## Small molecules detected in flowers of Piper sarmentosum by negative-mode LC-MS

Piper sarmentosum is a medicinal and edible pepper relative and a source of the amide alkaloid piperlongumine. Flowers (the dense flower spikes typical of Piper) were collected from plants grown for four years in Guangdong, freeze-dried, ground and extracted in cold 70% methanol. Extracts were analysed by reverse-phase liquid chromatography with negative-ion tandem mass spectrometry.

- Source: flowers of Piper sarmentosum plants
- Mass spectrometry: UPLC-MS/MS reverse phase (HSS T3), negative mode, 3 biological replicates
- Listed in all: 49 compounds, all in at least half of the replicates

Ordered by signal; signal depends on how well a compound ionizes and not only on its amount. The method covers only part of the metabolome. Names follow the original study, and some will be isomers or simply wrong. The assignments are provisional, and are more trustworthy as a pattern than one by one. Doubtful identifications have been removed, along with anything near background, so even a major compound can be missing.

- Citric acid
- Tryptophan
- LPE 18:2
- FA 18:2
- Xylose
- Palmitic acid
- Pyruvic acid
- 13-HODE
- Gluconic acid
- Malic acid
- LPE 18:3
- Phenylalanine
- 3,4-Dihydroxybenzaldehyde
- UDP-glucose
- Trp-Leu
- Thr-Met
- FA 16:1
- LPC 18:3
- Rhamnose
- Thr-Tyr
- Trp-Ala
- 3-Dehydroquinic acid
- MGDG 18:3_18:3
- Deoxycytidine
- Succinic acid
- Inosine
- Tyr-Asp
- LPE 18:0
- Glutamic acid
- Thr-Trp
- Sedoheptulose
- UDP-galactose
- (E)-1-Cinnamoylpyrrolidine
- Asp-Tyr
- Raffinose
- 16-Hydroxyhexadecanoic acid
- 13-OxoODE
- 9,12,13-TriHOME
- LPC 16:0
- Uridine
- Tyr-Gly
- AMP
- Trp-Thr
- Abscisic acid
- 3-O-p-Coumaroylquinic acid
- Tyr-Phe
- Feruloyl hexose
- Trp-Tyr
- PI 16:0_18:1

Tryptophan ranks near the top alongside citric acid and lysophosphatidylethanolamine LPE 18:2. The phenolic aldehyde 3,4-dihydroxybenzaldehyde and the plant hormone abscisic acid are also detected.